== Metabolites identified in effluent medium from human Caco-2 spheroids on an organ-on-a-chip (negative ion mode) ==

Human Caco-2 intestinal epithelial cells were grown as spheroids within a microfluidic organ-on-a-chip, either untreated or exposed to 20 nm polystyrene nanoplastics, and the outflowing medium was analysed by untargeted LC-MS in negative ion mode. The list gives the compounds identified across all samples together.

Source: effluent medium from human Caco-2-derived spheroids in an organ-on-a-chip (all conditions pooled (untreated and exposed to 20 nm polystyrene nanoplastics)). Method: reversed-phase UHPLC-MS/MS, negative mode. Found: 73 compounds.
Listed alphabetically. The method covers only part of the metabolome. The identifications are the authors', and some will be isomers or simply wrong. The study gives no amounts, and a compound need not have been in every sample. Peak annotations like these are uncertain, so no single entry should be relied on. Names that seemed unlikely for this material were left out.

- 2-Hydroxy-3-methylbutyric acid
- 2-Hydroxy-3-methylpentanoic acid
- 2-Hydroxyglutaric acid
- 2-Hydroxyisocaproic acid
- 2-Oxoadipic acid
- 9-HODE
- Acetylglycine
- Ala-Gln
- Ala-Ile
- Ala-Leu
- Ala-Phe
- Ala-Tyr
- Alanine
- Citrulline
- Deoxyuridine
- Fumaric acid
- gamma-Glu-Met
- gamma-Glu-Tyr
- Gln-Ala
- Gln-Ile
- Glu-Leu
- Glu-Phe
- Glu-Val
- Glucose
- Glutamine
- Gly-Ile
- Gly-Phe
- Gly-Val
- Glyceric acid
- Ile-Ile
- Ile-Leu
- Ile-Val
- Isocitric acid
- Kynurenic acid
- Lactic acid
- Leu-Asp
- Leu-Gln
- Leu-Glu
- Leu-Ile
- Leu-Leu
- Leu-Phe
- Leu-Ser
- Leu-Val
- LPA 18:1
- LPE 18:1
- Malic acid
- Malonic acid
- N-Acetylglutamic acid
- N-Acetylleucine
- N-Acetylmannosamine
- N-Acetylmethionine
- N-Acetylphenylalanine
- N-Acetylserine
- N-Acetyltryptophan
- N-Acetyltyrosine
- N-Acetylvaline
- N-Lactoyl-phenylalanine
- Phe-Glu
- Phenylalanine
- Phenyllactic acid
- Phosphate
- Ribose
- S-Adenosylhomocysteine
- Ser-Phe
- Succinic acid
- Threonine
- Thymidine
- Trp-Ala
- Tryptophan
- Tyr-Ser
- Uric acid
- Uridine
- Val-Ile

Besides medium components such as glucose, amino acids and the Ala-Gln dipeptide, the list contains products of cell metabolism such as lactic, succinic, malic and fumaric acid, and N-acetylated and lactoylated amino acids. Many short peptides are named, and isomeric pairs such as Leu-Ile and Ile-Leu cannot be told apart reliably by mass spectrometry, so individual dipeptide assignments are tentative.